## Lipid changes in mid-stage Anopheles gambiae embryos after maternal AgTL2 knockdown

Mothers were injected with dsRNA against the triglyceride lipase AgTL2, which frees fatty acids from stored fat, or against GFP as a control, then mated and blood fed. Embryos were collected 22–24 hours after laying and their lipids measured by reverse-phase LC-MS. Embryos from silenced mothers inherit less maternal lipid and later fail to hatch.

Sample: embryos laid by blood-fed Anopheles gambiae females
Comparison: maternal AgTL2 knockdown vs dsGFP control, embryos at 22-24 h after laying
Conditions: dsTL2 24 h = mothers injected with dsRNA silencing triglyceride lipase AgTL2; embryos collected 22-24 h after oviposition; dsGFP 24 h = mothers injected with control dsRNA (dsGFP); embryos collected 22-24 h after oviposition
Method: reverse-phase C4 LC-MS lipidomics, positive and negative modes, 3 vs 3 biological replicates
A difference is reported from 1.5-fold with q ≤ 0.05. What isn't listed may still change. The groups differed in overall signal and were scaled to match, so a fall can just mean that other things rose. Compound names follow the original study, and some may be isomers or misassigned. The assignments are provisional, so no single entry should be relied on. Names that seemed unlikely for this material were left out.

Of 57 compounds compared, none was higher and 13 lower in “dsTL2 24 h” than in “dsGFP 24 h”.

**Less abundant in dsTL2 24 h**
compound,fold,replicates_agreeing
TG 16:0_16:0_16:1,2.9×,3/3
TG 16:0_16:0_18:1,2.8×,3/3
TG 18:1_18:2_18:2,2.6×,3/3
TG 18:1_18:1_18:2,2.6×,3/3
TG 16:0_16:1_18:1,2.6×,3/3
TG 16:0_16:1_16:1,2.4×,3/3
TG 16:1_18:1_18:1,2.4×,3/3
TG 16:0_18:1_18:1,2.4×,3/3
Cer 14:1;O2/18:0,2.4×,3/3
TG 16:0_18:0_18:1,2.2×,3/3
TG 14:0_16:0_16:1,2.2×,3/3
TG 16:1_16:1_18:1,2.2×,3/3
TG 16:1_16:1_16:1,1.9×,3/3

Nearly all the lowered lipids are triglycerides, spanning saturated, monounsaturated and polyunsaturated chain combinations, so the loss is not confined to a particular fatty acid composition. The one non-triglyceride among them is a ceramide.